5-Methylthioribose

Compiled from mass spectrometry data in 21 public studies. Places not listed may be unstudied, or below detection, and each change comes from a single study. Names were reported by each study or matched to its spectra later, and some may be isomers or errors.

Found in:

• feces (Homo sapiens) [3 studies]
• blood serum (Homo sapiens) [2 studies]
• blood plasma (Homo sapiens) [2 studies]
• blood serum (Mus musculus) [2 studies]
• leaf (Arabidopsis thaliana) [1 study]
• leaf (Arabidopsis thaliana with Pseudomonas syringae) [1 study]
• taproot (Beta vulgaris) [1 study]
• colorectal tumor (Homo sapiens) [1 study]
• urine (Homo sapiens) [1 study]
• skin (Homo sapiens) [1 study]
• feces (Mus musculus) [1 study]
• cecal contents (Mus musculus) [1 study]
• intestinal contents (Mus musculus) [1 study]
• gut contents (Mus musculus) [1 study]
• skeletal muscle (Mus musculus) [1 study]
• visceral white adipose tissue (Mus musculus) [1 study]
• quadriceps muscle (Mus musculus) [1 study]
• blood serum (Rattus norvegicus) [1 study]
• heart (Sus scrofa) [1 study]

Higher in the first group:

• infiltrated local rosette leaves of 4-5-week-old Arabidopsis thaliana Col-0 plants; virulent Psm ES4326 vs mock infiltration (48 h), local leaves: 20-fold (n=6)
• quadriceps muscle of adult male C57BL/6NTac mice; clenbuterol (5 days) vs regular water, both overnight fasted: 2.1-fold (n=7)
• quadriceps muscle of adult male C57BL/6NTac mice; 30 min after i.p. glucose vs fasted, on regular water: 1.9-fold (n=7)
• taproots of greenhouse-grown sugarbeet (Beta vulgaris) plants; 120 d storage at 12 °C vs at harvest: 3.3-fold (n=6)

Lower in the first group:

• blood serum of adult male C57BL/6J mice; high-fat diet vs standard diet, NQO1 transgenic: 9.8-fold (n=5)